== Glucobrassicin ==

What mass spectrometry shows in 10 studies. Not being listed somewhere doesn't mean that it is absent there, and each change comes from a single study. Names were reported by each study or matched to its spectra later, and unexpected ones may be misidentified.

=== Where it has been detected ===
• leaf (Arabidopsis thaliana)	3 studies
• root (Arabidopsis thaliana)	1 study
• leaf (Arabidopsis thaliana with Botrytis cinerea)	1 study
• whole plant (Arabidopsis thaliana)	1 study
• leaf (Arabidopsis thaliana with Pseudomonas syringae)	1 study
• rosette (Arabidopsis thaliana)	1 study
• flower (Arabidopsis thaliana)	1 study
• fermented vegetable (microbial community with Brassica napus with Allium chrysanthum)	1 study

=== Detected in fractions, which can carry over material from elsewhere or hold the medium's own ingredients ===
• root exudates (Brassica rapa)	1 study

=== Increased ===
• P. syringae DC3000 vs mock (72 h), med16 mutant — leaves of 5-week-old Arabidopsis thaliana plants (Col-0 background) — 1.7-fold (n=4)
• P. syringae DC3000 vs mock (72 h), cdk8 mutant — leaves of 5-week-old Arabidopsis thaliana plants (Col-0 background) — 2.3-fold (n=4)
• med16 mutant vs wild type, both 72 h after P. syringae infection — leaves of 5-week-old Arabidopsis thaliana plants (Col-0 background) — 2.3-fold (n=4)
• med18 mutant vs wild type, both 72 h after P. syringae infection — leaves of 5-week-old Arabidopsis thaliana plants (Col-0 background) — 4.5-fold (n=4)
• cdk8 mutant vs wild type, both 72 h after P. syringae infection — leaves of 5-week-old Arabidopsis thaliana plants (Col-0 background) — 2.1-fold (n=4)
• high light vs control light, 48 h — leaf rosettes of soil-grown Arabidopsis thaliana Columbia plants — 6.8-fold (n=3)
• bglu23 bglu21 double mutant vs wild type, homogenates before incubation — homogenates of aerial parts of 7-day-old Arabidopsis thaliana seedlings — 2.1-fold (n=3)

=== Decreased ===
• fermentation day 5 vs day 0 — Huang Suan fermented vegetable made from young rapeseed pods and Allium chrysanthum — 100-fold (n=3)
• fermentation day 10 vs day 0 — Huang Suan fermented vegetable made from young rapeseed pods and Allium chrysanthum — 92-fold (n=3)
• fermentation day 15 vs day 0 — Huang Suan fermented vegetable made from young rapeseed pods and Allium chrysanthum — 190-fold (n=3)
• fermentation day 20 vs day 0 — Huang Suan fermented vegetable made from young rapeseed pods and Allium chrysanthum — 620-fold (n=3)
• ino80 mutant vs wild type, 6 h after Botrytis cinerea inoculation — leaves of 5-6-week-old Arabidopsis thaliana plants — 2-fold (n=6)
• P. syringae infection 12 h vs 0 h, Col-0 — rosette leaves of four-week-old Arabidopsis thaliana plants — 10-fold (n=6)
• P. syringae DC3000 vs mock (24 h), med25 mutant — leaves of 5-week-old Arabidopsis thaliana plants (Col-0 background) — 16-fold (n=4)
• P. syringae DC3000 vs mock (24 h), cdk8 mutant — leaves of 5-week-old Arabidopsis thaliana plants (Col-0 background) — 19-fold (n=4)